**Polar metabolites in serum from healthy adults (HILIC, positive ion mode)**

Serum from healthy adults, collected as controls for a multiple myeloma study, was deproteinized with acetonitrile and methanol. The extracts were analysed by hydrophilic interaction chromatography coupled to high-resolution mass spectrometry in positive ion mode, which favours basic compounds such as amino acids and amines.

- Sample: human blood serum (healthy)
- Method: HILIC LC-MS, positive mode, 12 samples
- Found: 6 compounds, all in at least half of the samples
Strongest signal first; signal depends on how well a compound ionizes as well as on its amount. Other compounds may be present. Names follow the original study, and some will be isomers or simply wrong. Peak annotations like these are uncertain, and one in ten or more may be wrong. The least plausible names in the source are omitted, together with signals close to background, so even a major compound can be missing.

| rank | metabolite |
| --- | --- |
| 1 | Arginine |
| 2 | Pipecolic acid |
| 3 | N1-Methyl-2-pyridone-5-carboxamide |
| 4 | Phenylacetylglutamine |
| 5 | N-Acetylarginine |
| 6 | 1-Methylimidazoleacetic acid |

Arginine gives the strongest signal, followed by pipecolic acid, an intermediate of lysine breakdown. Other detected compounds include N1-methyl-2-pyridone-5-carboxamide, a breakdown product of nicotinamide (vitamin B3), and 1-methylimidazoleacetic acid, the main end product of histamine breakdown. Signal intensities reflect ionization efficiency as well as amount.